== 12-Hydroxyjasmonic acid ==

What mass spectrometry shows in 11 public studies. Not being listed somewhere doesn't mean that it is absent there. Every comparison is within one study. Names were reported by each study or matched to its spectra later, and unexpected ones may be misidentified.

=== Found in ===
whole plant (Arabidopsis thaliana); 1 study
leaf (Arachis hypogaea); 1 study
bulbil (Dioscorea polystachya); 1 study
leaf (Epimedium brevicornu); 1 study
leaf (Epimedium brevicornu with Aspergillus cristatus); 1 study
fruit (Fragaria x ananassa); 1 study
developing grain (Oryza sativa); 1 study
leaf (Oryza sativa); 1 study
leaf (Osmanthus fragrans); 1 study
root (Piper sarmentosum); 1 study
leaf (Polygonatum kingianum); 1 study
flower (Vitex negundo); 1 study
stem (Vitex negundo); 1 study
leaf (Vitex negundo); 1 study
rhizosphere soil (microbial community with Solanum lycopersicum); 1 study
rhizosphere soil (microbial community with Solanum lycopersicum with Ralstonia solanacearum); 1 study

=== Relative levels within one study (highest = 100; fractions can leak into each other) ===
Vitex negundo: leaf 100, flower 37, stem 13

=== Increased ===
fruit of cultivated strawberry (Fragaria x ananassa 'Benihoppe'); white vs full red stage, FaCMT3 mutant fruit: 1.9x (n=6)
Epimedium brevicornu leaf material for solid-state fermentation; after vs before solid-state fermentation with Aspergillus cristatus: 3.7x (n=3)

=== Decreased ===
dehulled developing grains from inferior spikelets of field-grown rice; elevated temperature vs ambient, inferior spikelets at 15 days after flowering: 21x (n=6)
dehulled developing grains from inferior spikelets of field-grown rice; elevated temperature vs ambient, inferior spikelets at 30 days after flowering: 1.7x (n=6)
dehulled developing grains from superior spikelets of field-grown rice; elevated temperature vs ambient, superior spikelets at 15 days after flowering: 21x (n=6)
dehulled developing grains from superior spikelets of field-grown rice; elevated temperature vs ambient, superior spikelets at 30 days after flowering: 1.9x (n=6)
leaves of field-grown rice during grain filling; elevated temperature vs ambient, 15 days after flowering: 2.7x (n=6)

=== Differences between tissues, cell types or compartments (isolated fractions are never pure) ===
Vitex negundo; flower vs stem: 2.7x higher (n=3)
Vitex negundo; flower vs leaf: 2.7x lower (n=3)
Vitex negundo; stem vs leaf: 8.1x lower (n=3)